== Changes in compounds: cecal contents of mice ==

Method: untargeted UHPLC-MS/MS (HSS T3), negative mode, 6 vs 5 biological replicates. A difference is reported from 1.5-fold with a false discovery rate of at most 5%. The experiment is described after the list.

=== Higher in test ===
  p-Cresol sulfate; 9.9x, 6/6 agree, q=0.002
  dUMP; 6.8x, 6/6 agree, q=0.002
  dAMP; 5.6x, 6/6 agree, q=0.002
  Glycerophosphoethanolamine; 3.4x, 6/6 agree, q=0.002
  dTMP; 3.2x, 6/6 agree, q=0.003
  dCMP; 2.9x, 6/6 agree, q=0.002
  Glycocholic acid; 2.9x, 6/6 agree, q=0.03
  dGMP; 2.7x, 6/6 agree, q=0.01
  LPE 18:0; 2.2x, 6/6 agree, q=0.008
  2-Oxoglutaric acid; 1.8x, 6/6 agree, q=0.02
  AMP; 1.8x, 6/6 agree, q=0.02
  Biotin; 1.7x, 6/6 agree, q=0.04
  Pro-Ala; 1.6x, 5/6 agree, q=0.04
  2-Hydroxybutyric acid; 1.5x, 6/6 agree, q=0.04
  gamma-Glu-Leu; 1.5x, 6/6 agree, q=0.02
  3-Methyl-2-oxobutanoic acid; 1.5x, 6/6 agree, q=0.04

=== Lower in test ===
  Lys-Ile; 8.2x, 6/6 agree, q=0.04
  Met-Lys; 4.7x, 6/6 agree, q=0.008
  Lys-Phe; 3.6x, 6/6 agree, q=0.02
  Dihydroorotic acid; 2.9x, 6/6 agree, q=0.02
  Phe-Gln; 2.9x, 6/6 agree, q=0.02
  Arg-Val; 2.8x, 6/6 agree, q=0.02
  Leu-Lys; 2.8x, 6/6 agree, q=0.02
  Carbamoylaspartic acid; 2.7x, 6/6 agree, q=0.02
  Leu-Arg; 2.4x, 6/6 agree, q=0.02
  Ala-Met; 2.4x, 6/6 agree, q=0.02
  Thr-Val; 2.3x, 6/6 agree, q=0.04
  Gly-Met; 2.3x, 5/6 agree, q=0.04
  Val-Asp; 2.1x, 6/6 agree, q=0.01
  Ile-Thr; 2.1x, 6/6 agree, q=0.04
  Arg-Leu; 2x, 6/6 agree, q=0.01
  Val-Phe; 2x, 6/6 agree, q=0.02
  Asn-Val; 2x, 6/6 agree, q=0.03
  Orotic acid; 1.9x, 5/6 agree, q=0.03
  Val-Val; 1.8x, 6/6 agree, q=0.04
  Ile-Phe; 1.7x, 6/6 agree, q=0.04

The comparison: intestinal Muc2 knockout vs wild type, both with cerulein-induced acute pancreatitis. Mice lacking the intestinal mucin MUC2 in epithelial cells and wild-type mice were both given acute pancreatitis with repeated cerulein injections, and their cecal contents were compared. MUC2 forms the mucus layer that separates gut bacteria from the epithelium, and its loss alters the microbiota and promotes gut inflammation.

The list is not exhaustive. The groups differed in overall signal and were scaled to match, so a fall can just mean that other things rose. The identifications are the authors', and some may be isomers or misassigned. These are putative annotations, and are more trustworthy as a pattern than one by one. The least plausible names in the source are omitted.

Deoxyribonucleotides (dUMP, dAMP, dTMP, dCMP, dGMP) rise together. This could reflect more DNA turnover from shed cells or bacteria. p-Cresol sulfate, a host-sulfated bacterial tyrosine product, rises most, while many lysine- and arginine-containing dipeptides and the pyrimidine intermediates orotic, dihydroorotic and carbamoylaspartic acid fall. The two genotypes may also differ in microbiota because of separate breeding and housing.